# Small-molecule content of blood plasma from Nepali cholecystectomy patients without gallbladder Salmonella carriage

Plasma was taken from EDTA blood of patients having their gallbladder removed at a hospital in the Kathmandu valley, Nepal, whose bile grew no bacteria after surgery. They serve as surgical controls for people chronically carrying Salmonella Typhi or Paratyphi A in the gallbladder, an asymptomatic state that sustains typhoid transmission. Metabolites were extracted with methanol–water, silylated, and measured by two-dimensional gas chromatography with time-of-flight mass spectrometry. Compounds were annotated by matching electron-impact spectra and retention indices to libraries.

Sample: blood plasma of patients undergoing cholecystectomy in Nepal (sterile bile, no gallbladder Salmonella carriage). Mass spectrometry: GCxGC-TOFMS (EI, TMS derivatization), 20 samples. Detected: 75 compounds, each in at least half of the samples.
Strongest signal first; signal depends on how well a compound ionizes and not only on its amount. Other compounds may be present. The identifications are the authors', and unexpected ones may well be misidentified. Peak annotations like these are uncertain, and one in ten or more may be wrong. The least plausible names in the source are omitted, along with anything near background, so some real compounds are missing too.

Cholesterol
Urea
Phosphate
1,5-Anhydroglucitol
Pyroglutamic acid
Glycine
Ethanolamine
Citric acid
Glycerol
Threonine
Glucose or Fructose (tentative)
Linoleic acid
Stearic acid
Valine
Uric acid
Oleic acid
Lactic acid
Lysine
Glutamic acid
Leucine
2-Hydroxybutyric acid
Phenylalanine
3-Hydroxybutyric acid
Aminomalonic acid
Glycolic acid
Ornithine
Inositol 1-phosphate
Caproic acid
Ketoleucine
Pyruvic acid
Isoleucine
Tyrosine
Caprylic acid
Arachidonic acid
Glycerol 3-phosphate
Lauric acid
3-Methyl-2-oxovaleric acid
Creatinine
Alanine
alpha-Linolenic acid
Methionine
Tryptophan
Erythritol
Sucrose
Galacturonic acid
S-Methylcysteine
MG 18:0
Erythronic acid
MG 16:0
Ribitol (tentative)
Docosahexaenoic acid
myo-Inositol
beta-Sitosterol
Malic acid
Cysteine
Capric acid
2-Aminobutyric acid
beta-Alanine
Pseudouridine
Glyoxylic acid
MG 18:1
Xylulose
Hydroxyproline
Aspartic acid
Pentadecanoic acid
Lactose
Chenodeoxycholic acid
3,4-Dihydroxybutyric acid
2,3-Dihydroxybutyric acid
Glutaric acid
Indole-3-acetic acid
2-Hydroxyglutaric acid
Pipecolic acid
Serine
Levoglucosan

Cholesterol and urea lead the list, followed by phosphate, 1,5-anhydroglucitol, pyroglutamic acid, glycine, ethanolamine and citric acid, with free fatty acids and amino acids close behind. Signal in this method depends on each compound's derivatization and ionization, so ranks between chemical classes are only approximate. Pyroglutamic acid can partly form from glutamine and glutamate during derivatization, and the sugar peak was only tentatively assigned as glucose or fructose.